## Metabolites in medium from human End1/E6E7 endocervical cells cocultured with Lactobacillus crispatus

End1/E6E7 endocervical epithelial cells, immortalized with HPV16 E6/E7, were exposed to live Lactobacillus crispatus (about 10^7 colony-forming units per well) for 24 hours in antibiotic-free keratinocyte serum-free medium. L. crispatus is a lactic acid bacterium linked to a healthy, acidic vaginal environment. The spent medium reflects the combined metabolism of epithelial cells and bacteria.

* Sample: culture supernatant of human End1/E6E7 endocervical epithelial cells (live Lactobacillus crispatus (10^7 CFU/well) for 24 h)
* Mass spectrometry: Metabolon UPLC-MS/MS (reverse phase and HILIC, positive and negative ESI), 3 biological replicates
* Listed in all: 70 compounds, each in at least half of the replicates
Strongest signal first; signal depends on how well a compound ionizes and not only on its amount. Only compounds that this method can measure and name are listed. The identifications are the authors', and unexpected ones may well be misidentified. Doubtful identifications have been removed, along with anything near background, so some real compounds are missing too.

metabolite,seen_in
Lactic acid,3/3
Succinic acid,3/3
Ornithine,3/3
5'-Methylthioadenosine,3/3
Ketoleucine,3/3
3-Methyl-2-oxobutanoic acid,3/3
Malic acid,3/3
3-Hydroxyisovaleric acid,3/3
Phenyllactic acid,3/3
Cytosine,3/3
ADMA or SDMA,3/3
Orotic acid,3/3
Cysteine-glutathione disulfide,3/3
Imidazoleacetic acid,3/3
N-Acetylaspartic acid,3/3
Fumaric acid,3/3
Butyric acid or Isobutyric acid,3/3
N1-Acetylspermidine,3/3
3-Hydroxyisobutyric acid,3/3
Mevalonolactone,3/3
2-Hydroxyisocaproic acid,3/3
N-Acetylalanine,3/3
3-Hydroxy-3-methylglutaric acid,3/3
N-Formylmethionine,3/3
Ribulose or Xylulose,3/3
Mevalonic acid,3/3
Thymine,3/3
3-Hydroxybutyric acid,3/3
4-Hydroxyphenyllactic acid,3/3
Guanine,3/3
3-Methyl-2-oxovaleric acid,3/3
Guanidoacetic acid,3/3
Deoxycytidine,3/3
2-Hydroxy-3-methylbutyric acid,3/3
Imidazolelactic acid,3/3
3-Aminoisobutyric acid,3/3
1-Methyladenine,3/3
Mannitol or Sorbitol,3/3
Pyridoxamine,3/3
3-Hydroxyhexanoic acid,2/3
Isovaleric acid,3/3
Galactonic acid,3/3
2'-O-Methylcytidine,2/3
Indolelactic acid,3/3
4-Acetamidobutanoic acid,2/3
Glycerophosphoglycerol,3/3
7-Methylguanine,2/3
Phosphoenolpyruvic acid,3/3
Pseudouridine,3/3
4-Hydroxyphenylpyruvic acid,3/3
Glycerol 3-phosphate,3/3
N-Lactoylhistidine,3/3
N-Lactoylvaline,3/3
N-Lactoylleucine,3/3
Phe-Gly,3/3
Dihydroxyacetone phosphate,3/3
Ribose 1-phosphate,3/3
Phosphocreatine,3/3
N-Acetylproline,2/3
Pantoic acid,3/3
Inosine,3/3
N-Lactoyl-phenylalanine,3/3
Urea,2/3
Leu-Gln (tentative),2/3
3-Phosphoglyceric acid,2/3
Dihydroorotic acid,2/3
NAD+,2/3
Nicotinamide riboside,2/3
5-Methyluridine,3/3
2'-O-Methyluridine,2/3

After lactate, succinate is the strongest signal, and phenyllactate, 4-hydroxyphenyllactate, indolelactate and imidazolelactate are detected; these aromatic lactic acids are typical lactobacillus products of amino acid metabolism. Cytosine, mevalonate and mannitol or sorbitol also stand out. A shared supernatant cannot show which organism made each compound.